## Deoxyribose phosphate

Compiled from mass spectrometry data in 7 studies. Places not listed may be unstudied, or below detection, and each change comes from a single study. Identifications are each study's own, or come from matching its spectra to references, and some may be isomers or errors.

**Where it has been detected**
- cultured cells (Escherichia coli)	1 study
- HCCLM3 cells (Homo sapiens)	1 study
- SCC13 cells (Homo sapiens)	1 study
- ascending aorta (Homo sapiens)	1 study
- blood serum (Homo sapiens)	1 study
- liver (Mus musculus)	1 study
- cultured cells (Sulfitobacter sp.)	1 study

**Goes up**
- thoracic aortic aneurysm vs non-diseased aorta, in surgically resected human ascending aorta tissue: 3.6× (n=21)
- NCM3722 vs BW25113, both on glucose, in Escherichia coli K-12 cells grown in shake flasks: 1.5× (n=3)

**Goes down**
- acetate vs glucose as carbon source, in Escherichia coli K-12 cells grown in shake flasks: 2.8× (n=3)
- galactose vs glucose as carbon source, in Escherichia coli K-12 cells grown in shake flasks: 1.8× (n=3)
- mannose vs glucose as carbon source, in Escherichia coli K-12 cells grown in shake flasks: 2× (n=3)
- stationary phase (1 d) vs exponential phase, on glucose, in Escherichia coli K-12 cells grown in shake flasks: 2.7× (n=3)
- stationary phase (3 d) vs exponential phase, on glucose, in Escherichia coli K-12 cells grown in shake flasks: 2.7× (n=3)